Lipids detected in mouse heart tissue by positive-mode LC-MS/MS

Lipid extracts of hearts from C57BL/6N mice with cardiomyocyte-specific SREBP1a overexpression and from wild-type littermates, aged 4 and 10 weeks, were analysed by liquid chromatography–tandem mass spectrometry in positive ion mode. SREBP1a is a transcription factor that normally activates genes for fatty acid and lipid synthesis. Lipids were named by spectral matching to a library. The list gives the names reported across all hearts together.

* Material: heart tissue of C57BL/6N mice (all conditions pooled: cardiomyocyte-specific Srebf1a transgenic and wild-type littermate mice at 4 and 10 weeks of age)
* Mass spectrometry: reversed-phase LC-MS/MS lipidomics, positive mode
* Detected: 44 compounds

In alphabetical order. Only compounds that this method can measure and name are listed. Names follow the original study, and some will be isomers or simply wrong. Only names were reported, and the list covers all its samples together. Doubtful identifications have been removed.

* CAR 16:0
* CAR 16:1
* CAR 18:0
* CAR 18:1
* CAR 18:2
* Cer 18:1;O2/24:1
* HexCer 18:1;O2/24:0
* LPC 16:0
* LPC 18:0
* LPC 22:6
* LPE 16:0
* LPE 18:0
* LPE 18:2
* LPE 20:4
* LPE 22:6
* PC 16:0_22:6
* PC 18:0_22:6
* PC 18:2_18:2
* PE 16:0_22:6
* PE 18:0_22:6
* PG 16:0_18:2
* PG 18:2_18:2
* TG 14:0_16:0_16:0
* TG 14:0_18:2_18:2
* TG 16:0_16:0_16:0
* TG 16:0_16:0_16:1
* TG 16:0_16:0_18:0
* TG 16:0_16:0_22:6
* TG 16:0_16:1_18:1
* TG 16:0_18:0_18:0
* TG 16:0_18:0_18:1
* TG 16:0_18:1_18:1
* TG 16:0_18:1_18:2
* TG 16:0_18:2_18:2
* TG 16:0_18:2_18:3
* TG 16:0_18:2_22:6
* TG 16:1_16:1_18:1
* TG 16:1_16:1_18:2
* TG 16:1_18:2_18:2
* TG 18:0_18:0_18:1
* TG 18:0_18:1_18:1
* TG 18:1_18:1_18:1
* TG 18:1_18:2_18:2
* TG 18:1_18:2_22:5

Triacylglycerols make up much of the list, mostly built from palmitic, oleic and linoleic chains. Long-chain acylcarnitines (16:0 to 18:2) are also present; these carry fatty acids into mitochondria and fit the heart's heavy reliance on fatty acid oxidation.